## N1-Methyl-4-pyridone-3-carboxamide

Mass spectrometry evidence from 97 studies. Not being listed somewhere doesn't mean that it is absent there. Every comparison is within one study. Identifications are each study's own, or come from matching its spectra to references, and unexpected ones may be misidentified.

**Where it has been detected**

* blood serum (Mus musculus) — 19 studies
* blood serum (Homo sapiens) — 14 studies
* blood plasma (Homo sapiens) — 13 studies
* liver (Mus musculus) — 7 studies
* blood plasma (Mus musculus) — 5 studies
* blood serum (Rattus norvegicus) — 4 studies
* urine (Homo sapiens) — 3 studies
* breast milk (Homo sapiens) — 2 studies
* feces (Homo sapiens) — 2 studies
* colon contents (Mus musculus) — 2 studies
* feces (Mus musculus) — 2 studies
* gastrocnemius muscle (Mus musculus) — 2 studies
* quadriceps muscle (Mus musculus) — 2 studies
* brain (Mus musculus) — 2 studies
* blood plasma (Rattus norvegicus) — 2 studies
* colorectal tumor (Homo sapiens) — 1 study
* colostrum (Homo sapiens) — 1 study
* saliva (Homo sapiens) — 1 study
* cerebrospinal fluid (Homo sapiens) — 1 study
* skin (Homo sapiens) — 1 study
* patient-derived xenograft tumor (Homo sapiens with Mus musculus) — 1 study
* breast tumor (Homo sapiens) — 1 study
* meconium (Homo sapiens) — 1 study
* colorectum (Homo sapiens) — 1 study
* pancreas (Homo sapiens) — 1 study
* duodenal contents (Mus musculus) — 1 study
* jejunal contents (Mus musculus) — 1 study
* ileal contents (Mus musculus) — 1 study
* heart (Mus musculus) — 1 study
* colon (Mus musculus) — 1 study
* cecal contents (Mus musculus) — 1 study
* lung (Mus musculus) — 1 study
* epididymal white adipose tissue (Mus musculus) — 1 study
* skeletal muscle (Mus musculus) — 1 study
* visceral white adipose tissue (Mus musculus) — 1 study
* cerebral cortex (Mus musculus) — 1 study
* longissimus dorsi muscle (Oryctolagus cuniculus) — 1 study
* liver (Rattus norvegicus) — 1 study
* blood plasma (Sus scrofa) — 1 study
* blood serum (Sus scrofa) — 1 study
* heart (Sus scrofa) — 1 study
* supragingival dental plaque (microbial community with Homo sapiens) — 1 study

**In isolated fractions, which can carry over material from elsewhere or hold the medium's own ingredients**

* HepaRG cells, culture medium (Homo sapiens) — 1 study

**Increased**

* high-fat diet vs normal diet, both with LPS, in blood serum of LPS-treated mice: 5.5x (n=6)
* diabetic kidney disease vs controls, in fasting blood serum from adults: 3.8x (n=8)
* chronic kidney disease vs healthy, in human serum: 2x (n=9)
* high-fat diet vs standard diet, wild type, in blood serum of adult male C57BL/6J mice: 1.8x (n=4)
* antibiotic treatment vs untreated, in feces of female C57BL/6J mice: 6x (n=8)
* intraperitoneal nicotinamide riboside (500 mg/kg daily, 6 days) vs PBS, in heart of male C57BL/6J mice: 43x (n=6)
* tetracycline vs saline, in liver of male ICR mice: 8.7x (n=7)
* oral nicotinamide riboside vs equimolar nicotinic acid, averaged over a 0.25-12 h time course, in liver of male C57BL/6J mice: 1.6x (n=22)
* postnatal day 56 vs postnatal day 21, vehicle-treated, in liver of C57BL/6 mice: 3.3x (n=6)
* nicotinamide riboside 3000 mg daily for 4 weeks vs baseline, in urine of people with Parkinson's disease: 16x (n=10)
* nicotinamide riboside vs placebo, both after 4 weeks, in urine of people with Parkinson's disease: 16x (n=10)

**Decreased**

* spontaneously hypertensive rats vs Wistar-Kyoto rats, in blood plasma of 40-week-old rats: 26x (n=6)
* carbapenem-resistant K. pneumoniae sepsis vs culture-negative sepsis, in serum of adult sepsis patients: 2.4x (n=15)